Bodies of male Drosophila melanogaster refed glucose versus fasted, on a cornmeal diet

Male flies on standard cornmeal food were fasted for 18–24 h with water. They were then given either agar with 400 mM glucose or plain agar, both coloured with food dye, for 1 h before thorax and abdomen were collected. The comparison captures the first hour of the transition from hunger to satiety.

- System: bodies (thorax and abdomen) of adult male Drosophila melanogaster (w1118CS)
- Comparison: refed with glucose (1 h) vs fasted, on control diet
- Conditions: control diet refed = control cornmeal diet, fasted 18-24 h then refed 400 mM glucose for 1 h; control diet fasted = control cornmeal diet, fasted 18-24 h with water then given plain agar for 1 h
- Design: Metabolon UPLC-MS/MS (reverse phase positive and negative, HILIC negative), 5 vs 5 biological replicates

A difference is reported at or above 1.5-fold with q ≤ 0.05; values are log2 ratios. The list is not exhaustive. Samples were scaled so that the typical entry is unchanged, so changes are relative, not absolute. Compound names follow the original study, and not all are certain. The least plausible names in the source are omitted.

Of 346 compounds compared, 24 were higher and 14 lower in “control diet refed” than in “control diet fasted”.

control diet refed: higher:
Name	Log2 fold change	Same direction in	q
Maltohexaose	+2.4	5/5	0.0002
N-Formylphenylalanine	+2.2	5/5	0.0004
Gluconic acid	+2.0	5/5	0.005
Pantetheine 4'-phosphate	+1.9	5/5	0.0002
Maltose	+1.8	5/5	0.002
N-Acetylcysteine	+1.8	5/5	0.002
Sphinganine	+1.7	5/5	0.04
Oxaloacetic acid	+1.7	2/2	0.03
Thioproline	+1.6	5/5	0.0002
Malic acid	+1.3	5/5	0.003
4-Hydroxybutyric acid	+1.3	5/5	0.05
Glucosamine 6-phosphate	+1.3	5/5	0.02
Lactic acid	+1.2	5/5	0.002
Sedoheptulose	+1.1	5/5	0.02
N-Acetylasparagine	+1.1	5/5	0.02
Kojibiose	+1.1	5/5	0.02
Panose	+1.0	5/5	0.01
Fumaric acid	+1.0	5/5	0.005
Mannose 6-phosphate	+0.9	5/5	0.03
DG 16:0_18:2	+0.9	4/4	0.05
Glucose	+0.8	5/5	0.001
N-Acetylhistamine	+0.8	5/5	0.03
Maltopentaose	+0.7	5/5	0.02
Isomaltose	+0.6	5/5	0.02

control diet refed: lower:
Compound	Log2 fold change	Same direction in	q
Ethylmalonic acid	-2.5	5/5	5e-06
Tyrosine	-1.8	5/5	0.02
2-Oxoglutaric acid	-1.8	5/5	0.004
Glutamic acid	-1.2	5/5	0.02
N-Acetyltaurine	-1.2	5/5	0.0002
3-Hydroxydecanoic acid	-1.1	5/5	0.004
Kynurenic acid	-1.0	5/5	0.02
Oleoyl ethanolamide	-0.9	5/5	0.002
Ethanolamine	-0.8	5/5	0.005
Allantoin	-0.8	5/5	0.004
Xanthosine	-0.7	5/5	0.003
Biopterin	-0.7	5/5	0.001
Methylsuccinic acid	-0.6	4/4	0.02
Dihydrobiopterin	-0.6	5/5	0.02

Glucose and glucose oligomers such as maltose, maltopentaose and maltohexaose rise after the meal. So do lactic acid and the TCA-cycle intermediates malic acid, fumaric acid and oxaloacetic acid, while 2-oxoglutaric and glutamic acid fall. The body includes the gut, so part of the rise in glucose may be ingested food.